PC 16:0_20:3

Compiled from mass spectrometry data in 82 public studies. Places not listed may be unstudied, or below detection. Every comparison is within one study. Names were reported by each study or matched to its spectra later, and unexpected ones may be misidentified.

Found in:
• blood serum (Homo sapiens) | 10 studies
• blood serum (Mus musculus) | 9 studies
• blood plasma (Homo sapiens) | 6 studies
• brain (Mus musculus) | 3 studies
• liver (Mus musculus) | 3 studies
• blood serum (Rattus norvegicus) | 3 studies
• heart (Mus musculus) | 2 studies
• lung (Canis lupus familiaris) | 1 study
• lung (Canis lupus familiaris with Toxocara canis) | 1 study
• blood (Homo sapiens) | 1 study
• iPSC-derived brain organoids (Homo sapiens) | 1 study
• colorectal tumor (Homo sapiens) | 1 study
• breast cancer xenograft (Homo sapiens with Mus musculus) | 1 study
• breast cancer xenograft (Homo sapiens with Mus musculus with Gallus gallus) | 1 study
• NCI-H460 cells (Homo sapiens) | 1 study
• HEC-1-B cells (Homo sapiens) | 1 study
• N/TERT-1 cells (Homo sapiens) | 1 study
• SH-SY5Y cells (Homo sapiens) | 1 study
• Ramos cells (Homo sapiens) | 1 study
• saliva (Homo sapiens) | 1 study
• urine (Homo sapiens) | 1 study
• feces (Homo sapiens) | 1 study
• meningioma (Homo sapiens) | 1 study
• HepG2 cells (Homo sapiens) | 1 study
• OVCAR-8 cells (Homo sapiens) | 1 study
• corpus callosum (Homo sapiens) | 1 study
• PANC-1 cells (Homo sapiens) | 1 study
• SW1990 cells (Homo sapiens) | 1 study
• breast cancer cell lines (Homo sapiens) | 1 study
• bone marrow-derived dendritic cells (Mus musculus) | 1 study
• embryonic fibroblasts (Mus musculus) | 1 study
• striatum (Mus musculus) | 1 study
• EO771 cells (Mus musculus) | 1 study
• blood plasma (Mus musculus) | 1 study
• frontal lobe (Mus musculus) | 1 study
• skin wound (Mus musculus) | 1 study
• feces (Mus musculus) | 1 study
• feces (Mus musculus with Limosilactobacillus fermentum) | 1 study
• spleen B cells (Mus musculus) | 1 study
• skin (Mus musculus) | 1 study
• colon (Mus musculus) | 1 study
• C2C12 cells (Mus musculus) | 1 study
• hepatocytes (Mus musculus) | 1 study
• milk (Mus musculus) | 1 study
• colorectal tumor (Mus musculus) | 1 study
• subcutaneous adipose tissue (Mus musculus) | 1 study
• renal proximal tubule cells (Mus musculus) | 1 study
• colon contents (Mus musculus) | 1 study
• skeletal muscle (Mus musculus) | 1 study
• visceral white adipose tissue (Mus musculus) | 1 study
• kidney (Mus musculus) | 1 study
• cerebral cortex (Mus musculus) | 1 study
• retina (Mus musculus) | 1 study
• skeletal muscle satellite cells (Ovis aries) | 1 study
• blood plasma (Rattus norvegicus) | 1 study
• cardiomyocytes (Rattus norvegicus) | 1 study
• liver (Silurus meridionalis) | 1 study
• backfat (Sus scrofa) | 1 study
• liver (Sus scrofa) | 1 study
• ileum (Sus scrofa) | 1 study

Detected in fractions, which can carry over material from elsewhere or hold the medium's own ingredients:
• Huh7 cells, Golgi apparatus (Homo sapiens) | 1 study
• brain, synaptic vesicles (Mus musculus) | 1 study

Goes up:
• avasimibe vs none, both on a high-fat diet — kidneys of 8-month-old female C57BL/6J mice — 1.6-fold (n=3)
• high-fat diet vs standard diet, wild type — skeletal muscle of adult male C57BL/6J mice — 1.5-fold (n=5)

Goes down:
• chick CAM engraftment vs ex vivo slice culture, day 9 — human primary triple-negative breast cancer patient-derived xenograft tumour tissue — 2.3-fold (n=3)
• palmitoleic acid (5 µM, 2 days) vs DMSO — mouse EO771 breast cancer cells — 4.2-fold (n=3)
• palmitate (0.25 mM, 24 h) vs untreated — human HepG2 hepatoma cells — 1.6-fold (n=3)
• high-fat diet vs normal control chow — kidneys of 8-month-old female C57BL/6J mice — 2.1-fold (n=3)
• oxygen-induced retinopathy vs normal development, postnatal day 12 — retinas of C57BL/6J mouse pups — 2-fold (n=6)
• 1 µM IKE vs DMSO (24 h) — human SU-DHL-6 diffuse large B cell lymphoma cells — 1.8-fold (n=3)